## PE 18:2_20:4

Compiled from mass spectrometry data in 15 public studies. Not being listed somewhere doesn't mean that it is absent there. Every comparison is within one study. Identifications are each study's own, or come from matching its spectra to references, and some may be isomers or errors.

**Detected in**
- liver (Mus musculus): 3 studies
- heart (Mus musculus): 2 studies
- kidney marrow (Danio rerio): 1 study
- blood serum (Homo sapiens): 1 study
- EO771 cells (Mus musculus): 1 study
- inguinal white adipose tissue (Mus musculus): 1 study
- colon (Mus musculus): 1 study
- subcutaneous adipose tissue (Mus musculus): 1 study
- blood plasma (Mus musculus): 1 study
- lens (Mus musculus): 1 study
- epididymal white adipose tissue (Mus musculus): 1 study
- skeletal muscle (Mus musculus): 1 study
- blood serum (Mus musculus): 1 study
- visceral white adipose tissue (Mus musculus): 1 study
- bone marrow-derived megakaryocytes (Mus musculus): 1 study
- megakaryocytes (Mus musculus): 1 study
- alveolar macrophages (Mus musculus): 1 study

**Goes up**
- lenses of wild-type C57BL/6J mice; postnatal day 3 vs embryonic day 18: 2.2-fold (n=4)
- skeletal muscle of adult male C57BL/6J mice; high-fat diet vs standard diet, wild type: 1.9-fold (n=5)
- skeletal muscle of adult male C57BL/6J mice; high-fat diet vs standard diet, NQO1 transgenic: 2-fold (n=5)

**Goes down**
- megakaryocytes from bone marrow of C57BL/6J mice; day 7 thrombopoietin culture vs freshly isolated day 0: 2.5-fold (n=3)